## Leaf metabolites of the Arabidopsis med18 Mediator mutant compared with wild-type Col-0

Mediator is a multi-subunit co-regulator that relays signals from promoter-bound transcription factors to RNA polymerase II. MED18 belongs to its head module and has been linked to pathogen defence and flowering time in Arabidopsis. Leaves of a med18 T-DNA insertion line and of wild-type Col-0 were collected when wild-type plants bolted and profiled by reverse-phase UHPLC-TOF mass spectrometry in positive mode, with a set of putatively identified metabolites of interest compared.

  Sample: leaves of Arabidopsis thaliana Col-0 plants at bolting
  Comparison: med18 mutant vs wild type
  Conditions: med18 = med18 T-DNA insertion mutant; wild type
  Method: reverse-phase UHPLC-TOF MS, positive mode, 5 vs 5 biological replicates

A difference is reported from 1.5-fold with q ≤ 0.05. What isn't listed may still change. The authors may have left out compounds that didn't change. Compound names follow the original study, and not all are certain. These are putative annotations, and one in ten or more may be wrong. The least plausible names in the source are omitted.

Of 12 compounds compared, 6 were higher and none lower in “med18” than in “wild type”.

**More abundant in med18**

| name | fold |
| --- | --- |
| Camalexin | 130x |
| 1,2-Di-O-sinapoyl-beta-D-glucose | 82x |
| Ascorbigen | 8.7x |
| Indolylmethyl-desulfoglucosinolate | 3.9x |
| 8-Methylsulfinyloctyl isothiocyanate | 3.1x |
| Sulforaphane | 2x |

All the listed changes were increases in med18, led by the phytoalexin camalexin. Several other raised compounds are indole- or glucosinolate-derived defence metabolites, including ascorbigen, an indolylmethyl desulfoglucosinolate and methylsulfinyl isothiocyanates such as sulforaphane. These identifications are putative, and several other Mediator mutants lie partway between wild type and med18 on this signature.